Dihydrocaffeic acid

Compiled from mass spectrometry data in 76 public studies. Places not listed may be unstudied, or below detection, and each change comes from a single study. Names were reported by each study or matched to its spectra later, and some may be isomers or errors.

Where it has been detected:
- feces (Homo sapiens): 18 studies
- feces (Mus musculus): 18 studies
- cecal contents (Mus musculus): 8 studies
- colon contents (Mus musculus): 6 studies
- rumen fluid (Bos taurus): 4 studies
- cecal contents (Gallus gallus): 4 studies
- feces (Rattus norvegicus): 2 studies
- rumen fluid (Capra hircus): 1 study
- feces (Capra hircus): 1 study
- liver (Mus musculus): 1 study
- colonic contents (Mus musculus): 1 study
- gut contents (Mus musculus): 1 study
- rumen fluid (Ovis aries): 1 study
- colonic contents (Ovis aries): 1 study
- feces (Panthera tigris altaica): 1 study
- cecal contents (Rattus norvegicus): 1 study
- intestinal contents (Rattus norvegicus): 1 study
- urine (Rattus norvegicus): 1 study
- feces (Rhinolophus ferrumequinum): 1 study
- feces (Sus scrofa): 1 study
- cecal content (Sus scrofa): 1 study
- colon contents (Sus scrofa): 1 study
- compost (microbial community): 1 study

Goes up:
- sodium butyrate vs saline for 2 weeks, both after hypoxic-ischemic brain damage — colonic and rectal feces of neonatal Wistar rats — 8.7-fold (n=6)
- Yulin Tong Bu formula vs no treatment, both in PCOS model mice — feces of female C57BL/6 mice — 32-fold (n=6)

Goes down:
- Charles River (hyperparasitemia-susceptible) vs Jackson (resistant) vendor mice — cecal content of 7-week-old female C57BL/6 mice — 2.2-fold (n=6)
- Envigo (hyperparasitemia-susceptible) vs Jackson (resistant) vendor mice — cecal content of 7-week-old female C57BL/6 mice — 3.2-fold (n=6)
- PCOS model (high-fat diet + DHEA) vs normal chow + vehicle — feces of female C57BL/6 mice — 14-fold (n=5)
- intermittent fasting vs control — liver tissue of mice with MAFLD-associated hepatocellular carcinoma — 2.6-fold (n=5)